**Semi-polar metabolites of unfertilised oat groats by positive-ion LC-MS, Herefordshire field trial 2014**

Groats of four winter oat cultivars (Balado, Gerald, Mascani and Tardis) were harvested from plots that received no fertiliser nitrogen at Rosemaund, Herefordshire, in 2014. Milled groats were extracted in acidified aqueous methanol and profiled by reverse-phase UHPLC-Orbitrap MS in positive ion mode. Avenacosides are oat steroidal saponins, and avenanthramides are oat-specific phenolic amides.

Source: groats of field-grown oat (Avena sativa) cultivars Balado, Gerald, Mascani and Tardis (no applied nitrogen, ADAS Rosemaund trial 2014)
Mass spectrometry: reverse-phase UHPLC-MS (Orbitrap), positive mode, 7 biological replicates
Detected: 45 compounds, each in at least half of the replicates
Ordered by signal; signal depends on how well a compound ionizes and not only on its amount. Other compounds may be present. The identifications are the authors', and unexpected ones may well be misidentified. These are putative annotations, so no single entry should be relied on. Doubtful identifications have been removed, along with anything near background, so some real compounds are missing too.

Disaccharide
Avenacoside B
Adenosine
Isoleucine
LPC 18:2
Valine
Tryptophan
Phenylalanine
LPC 16:0
Tyrosine
Avenanthramide B
Avenacoside A
Asparagine
Avenanthramide C
26-Desglucoavenacoside A
Avenanthramide A
Glutamic acid
Arginine
MG 18:3
LPC 18:1
Aspartic acid
LPE 18:3
LPC 18:3
Guanosine
Pantothenic acid
Glutamine
LPE 16:0
Glutathione
Uridine
Histidine
5'-Methylthioadenosine
MG 16:0
Avenanthramide N
Avenanthramide F
Lysine
Diferulic acid
LPC 18:0
Trihydroxyoctadecenoic acid
Abscisic acid
Avenanthramide H
Avenanthramide K
Avenanthramide D
Avenanthramide G
Avenanthramide E
Isovitexin

The strongest signals come from a disaccharide, the saponin avenacoside B, adenosine, free amino acids and LPC 18:2. Among the avenanthramides, B, C and A give the largest signals. Intensities in electrospray reflect ionisation efficiency as well as amount, so ranks between compound classes are only approximate.